## Small molecules in flash-frozen stool of human infants in neonatal intensive care, first sampling (rows 1–217 of 652)

Stool was taken from the diapers of infants admitted to a neonatal intensive care unit. Each aliquot was frozen at -80 °C straight away and profiled by untargeted liquid chromatography–tandem mass spectrometry. Stool metabolites come from the infant, its diet (mostly milk) and its gut microbes. The sampling was part of a study comparing flash-freezing with an ambient-temperature stabilization tube.

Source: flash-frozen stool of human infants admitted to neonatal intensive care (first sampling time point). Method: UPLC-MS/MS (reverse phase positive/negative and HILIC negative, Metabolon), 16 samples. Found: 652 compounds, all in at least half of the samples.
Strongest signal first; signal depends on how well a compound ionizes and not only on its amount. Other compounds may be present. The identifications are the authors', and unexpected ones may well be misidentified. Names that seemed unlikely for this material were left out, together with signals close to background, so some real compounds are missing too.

| Molecule | Seen in |
| --- | --- |
| 10-Hydroxystearic acid | 16/16 |
| Lauric acid | 16/16 |
| Myristic acid | 16/16 |
| Palmitic acid | 16/16 |
| Betaine | 16/16 |
| Creatine | 16/16 |
| Linoleic acid | 16/16 |
| Glutamic acid | 16/16 |
| alpha-Tocopherol | 16/16 |
| Oleic acid or Vaccenic acid | 16/16 |
| Stearic acid | 16/16 |
| Leucine | 16/16 |
| Phenylalanine | 16/16 |
| Proline | 16/16 |
| Cer 18:1;O2/16:0 | 16/16 |
| Choline | 16/16 |
| Isoleucine | 16/16 |
| Carnitine | 16/16 |
| DG 18:1_18:2 | 16/16 |
| FA 18:3 | 16/16 |
| Gluconic acid | 11/16 |
| Palmitoleic acid | 16/16 |
| 1-Methylnicotinamide | 16/16 |
| Valine | 16/16 |
| Alanine | 16/16 |
| Arginine | 16/16 |
| Cholesterol | 16/16 |
| DG 18:2_18:2 | 16/16 |
| Creatinine | 16/16 |
| DG 16:0_18:2 | 16/16 |
| Tryptophan | 16/16 |
| Glutamine | 16/16 |
| Sphingosine | 16/16 |
| Lysine | 16/16 |
| DG 18:1_18:1 | 15/16 |
| Aspartic acid | 16/16 |
| Citrulline | 16/16 |
| Tyrosine | 16/16 |
| N-Acetylputrescine | 16/16 |
| Succinic acid | 16/16 |
| Threonine | 16/16 |
| LPC 16:0 | 16/16 |
| Cer 18:0;O2/16:0 | 16/16 |
| Methionine | 16/16 |
| FAHFA 18:1/18:0;O | 16/16 |
| N-Acetylneuraminic acid | 16/16 |
| N-Acetylcadaverine | 13/16 |
| Pantothenic acid | 16/16 |
| Cer 18:1;O2/18:0 | 16/16 |
| DG 16:0_18:1 | 16/16 |
| Arachidonic acid | 16/16 |
| Cer 42:3;O2 | 16/16 |
| gamma-Tocopherol or beta-Tocopherol | 16/16 |
| Asparagine | 16/16 |
| FA 14:1 | 16/16 |
| Cer 32:1;O2 | 16/16 |
| Serine | 16/16 |
| Cer 38:1;O2 | 16/16 |
| Taurocholenate sulfate | 14/16 |
| DG 18:1_20:4 | 16/16 |
| trans-4-Hydroxyproline | 16/16 |
| Lyxonic acid | 16/16 |
| Erythronic acid | 16/16 |
| Nicotinic acid | 16/16 |
| Cystine | 16/16 |
| Glucuronic acid | 16/16 |
| N-Acetyltyrosine | 16/16 |
| MG 16:0 | 16/16 |
| Bilirubin | 15/16 |
| PC 16:0_16:0 | 16/16 |
| Imidazolepropionic acid | 16/16 |
| Capric acid | 16/16 |
| DG 18:2_20:4 | 16/16 |
| PC 16:0_18:1 | 16/16 |
| Putrescine | 16/16 |
| SM 34:1;O2 | 16/16 |
| Urea | 12/16 |
| DG 18:2_22:6 | 12/16 |
| Pro-Hyp | 16/16 |
| Glycine | 16/16 |
| Cer 18:2;O2/22:0 | 16/16 |
| Citric acid | 15/16 |
| CAR 2:0 | 15/16 |
| CAR 12:0 | 16/16 |
| Tyramine | 15/16 |
| Deoxycarnitine | 16/16 |
| 2'-Fucosyllactose | 14/16 |
| SM 18:1;O2/24:1 or SM 18:2;O2/24:0 | 16/16 |
| ADMA or SDMA | 16/16 |
| Dexpanthenol | 15/16 |
| LPS 18:0 | 16/16 |
| Cer 18:2;O2/16:0 | 16/16 |
| Cadaverine | 13/16 |
| Threonic acid | 16/16 |
| Fucose | 16/16 |
| CAR 14:1 | 16/16 |
| DG 16:1_18:2 | 15/16 |
| Imidazolelactic acid | 16/16 |
| LPC 18:0 | 16/16 |
| Arabonic acid or Xylonic acid | 16/16 |
| Sphingadienine | 16/16 |
| 7-Methylguanine | 16/16 |
| Caffeine | 14/16 |
| alpha-Tocopherol acetate | 12/16 |
| CAR 18:1 | 16/16 |
| CAR 14:0 | 16/16 |
| 2-O-Methylascorbic acid | 16/16 |
| Ornithine | 16/16 |
| N-Acetylglucosamine or N-Acetylgalactosamine | 16/16 |
| 3-Fucosyllactose | 16/16 |
| DG 16:0_20:4 | 16/16 |
| DG 34:3 | 16/16 |
| 3-Hydroxy-3-methylglutaric acid | 16/16 |
| Trigonelline | 16/16 |
| Androstenediol (3beta,17beta) disulfate | 16/16 |
| PC 16:0_18:2 | 16/16 |
| Fructoselysine | 16/16 |
| 4-Acetamidobutanoic acid | 16/16 |
| CAR 16:0 | 16/16 |
| Azithromycin | 13/16 |
| Cer 40:2;O2 | 16/16 |
| Phenethylamine | 11/16 |
| Sphinganine | 16/16 |
| Lactic acid | 16/16 |
| Pentadecanoic acid | 16/16 |
| FA 20:1 | 16/16 |
| Docosahexaenoic acid | 16/16 |
| N-Acetylglutamine | 16/16 |
| Mannitol or Sorbitol | 15/16 |
| DG 18:2_18:3 | 10/16 |
| Arachidic acid | 16/16 |
| N-Acetylhistidine | 16/16 |
| CAR 18:2 | 14/16 |
| FA 20:3 | 16/16 |
| DG 30:1 | 14/16 |
| HexCer 18:1;O2/16:0 | 16/16 |
| EPA | 16/16 |
| SM 18:1;O2/22:0 | 16/16 |
| SM 18:1;O2/18:0 | 15/16 |
| Sulfate | 16/16 |
| Methionine sulfoxide | 16/16 |
| LPE 18:0 | 16/16 |
| 6'-Sialyllactose | 15/16 |
| FA 16:2 | 16/16 |
| N6,N6,N6-Trimethyllysine | 16/16 |
| Glyceric acid | 16/16 |
| Heptadecanoic acid | 16/16 |
| Nicotinamide riboside | 16/16 |
| 21-Hydroxypregnenolone disulfate | 14/16 |
| N-Acetylthreonine | 16/16 |
| SM 18:1;O2/24:0 | 16/16 |
| Urocanic acid | 16/16 |
| Gulonic acid | 16/16 |
| Hypoxanthine | 16/16 |
| Adenine | 16/16 |
| Cer 18:0;O2/18:0 | 16/16 |
| Taurochenodeoxycholic acid 3-sulfate | 13/16 |
| SM 38:1;O2 | 16/16 |
| CAR 16:1 | 16/16 |
| Mevalonolactone | 14/16 |
| Taurochenodeoxycholic acid | 13/16 |
| MG 18:1 | 16/16 |
| Ribonic acid | 16/16 |
| Malic acid | 16/16 |
| 16alpha-Hydroxy-DHEA 3-sulfate | 16/16 |
| HexCer 18:1;O2/24:1;OH | 16/16 |
| LPE 16:0 | 16/16 |
| Uric acid | 16/16 |
| 4-Pyridoxic acid | 16/16 |
| SM 18:0;O2/16:0 | 16/16 |
| Dimethylglycine | 15/16 |
| Cer 18:1;O2/16:0;OH | 16/16 |
| Glucose | 16/16 |
| myo-Inositol | 16/16 |
| Taurolithocholic acid 3-sulfate | 13/16 |
| N6,N6-Dimethyllysine | 13/16 |
| N-Acetylarginine | 16/16 |
| Stearoyl ethanolamide | 16/16 |
| Pipecolic acid | 16/16 |
| CAR 12:1 | 16/16 |
| Aconitic acid | 16/16 |
| N1-Acetylspermidine or N8-Acetylspermidine | 14/16 |
| DG 14:0_18:1 or DG 16:0_16:1 | 13/16 |
| Cholest-4-en-3-one | 16/16 |
| Taurocholic acid | 15/16 |
| LacCer 18:1;O2/16:0 | 16/16 |
| DG 32:1 | 12/16 |
| N-Acetylserine | 16/16 |
| 2-Oxoglutaric acid | 16/16 |
| FA 22:1 | 16/16 |
| 2-Hydroxyglutaric acid | 16/16 |
| Guanidoacetic acid | 16/16 |
| Cysteine | 16/16 |
| Lactodifucotetraose | 15/16 |
| FA 20:2 | 16/16 |
| Biliverdin | 16/16 |
| Lacto-N-tetraose | 16/16 |
| 1-Methyladenine | 15/16 |
| PC 16:0_20:4 | 16/16 |
| N-Acetylaspartic acid | 16/16 |
| Carnosine | 16/16 |
| FAHFA 16:0/18:0;O | 11/16 |
| PC 18:0_18:1 | 16/16 |
| N-Acetylglutamic acid | 16/16 |
| PC 16:0_16:1 | 16/16 |
| Mannonic acid | 15/16 |
| Histidine | 16/16 |
| Glycerophosphocholine | 16/16 |
| Cer 18:0;O3/16:0 | 16/16 |
| SM 42:3;O2 | 16/16 |
| Phosphate | 16/16 |
| LPC 18:1 | 16/16 |
| 1-Methylhypoxanthine | 16/16 |
| Pregnenetriol disulfate | 14/16 |
| Thiamine | 16/16 |
| CAR 10:1 | 16/16 |
| Taurohyocholic acid | 13/16 |

The top of the list is dominated by free fatty acids, led by 10-hydroxystearic acid, a product of gut bacteria hydrating oleic acid. Amino acids, betaine and creatine follow. Human milk oligosaccharides such as 2'-fucosyllactose and lacto-N-tetraose are detected, as are drugs given in neonatal care, including caffeine and azithromycin.